Metabolite differences between expanding xylem and cambium in aspen (Populus tremula) stems

Serial tangential cryosections through the wood-forming zone of mature aspen trees of one clone were classified anatomically, and sections of expanding xylem were compared with sections of cambium. Profiling was by gas chromatography–mass spectrometry after silylation. Cambial cells divide, while their derivatives in the expanding xylem enlarge rapidly before building secondary walls.

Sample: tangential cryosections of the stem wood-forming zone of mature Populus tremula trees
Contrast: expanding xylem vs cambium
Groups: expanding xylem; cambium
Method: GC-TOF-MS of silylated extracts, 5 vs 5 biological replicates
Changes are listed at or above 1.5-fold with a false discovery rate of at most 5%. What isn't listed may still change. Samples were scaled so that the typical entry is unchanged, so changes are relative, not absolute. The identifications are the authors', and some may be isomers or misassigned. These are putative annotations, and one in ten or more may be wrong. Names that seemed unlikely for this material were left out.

Of 84 compounds tested, 10 were higher and 16 lower in “expanding xylem” than in “cambium”.

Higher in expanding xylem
Fructose  9×, 5/5 agree
Dehydroascorbic acid  4.3×, 5/5 agree
Galactonic acid  3.2×, 5/5 agree
Glucose 6-phosphate  3.2×, 5/5 agree
Gluconic acid  2.7×, 5/5 agree
Glucaric acid  2×, 5/5 agree
Fructose 6-phosphate  1.9×, 5/5 agree
Gluconolactone  1.7×, 5/5 agree
Galactinol  1.6×, 5/5 agree
Ascorbic acid  1.6×, 5/5 agree

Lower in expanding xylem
Tremuloidin  4.3×, 4/5 agree
Salicortin  3.4×, 5/5 agree
alpha-Tocopherol  2.8×, 5/5 agree
1-Caffeoylquinic acid  2.5×, 5/5 agree
Salicin  2.1×, 5/5 agree
Uracil  2×, 5/5 agree
Nonanoic acid  1.9×, 5/5 agree
Sedoheptulose 7-phosphate  1.8×, 4/5 agree
Benzoic acid  1.7×, 5/5 agree
Heptadecanoic acid  1.6×, 5/5 agree
Arachidic acid  1.6×, 5/5 agree
Stearic acid  1.6×, 5/5 agree
Lauric acid  1.6×, 5/5 agree
Oxalic acid  1.6×, 5/5 agree
Glutaric acid  1.5×, 5/5 agree
Lactic acid  1.5×, 4/5 agree

Fructose rises most, followed by dehydroascorbic acid; the hexose phosphates glucose 6-phosphate and fructose 6-phosphate, ascorbic acid and the sugar acids gluconic, galactonic and glucaric acid also rise. This suggests heavy sugar supply to expanding cells. The salicinoids tremuloidin, salicortin and salicin are lower than in the cambium, whose sections lie next to the phloem where these compounds are abundant.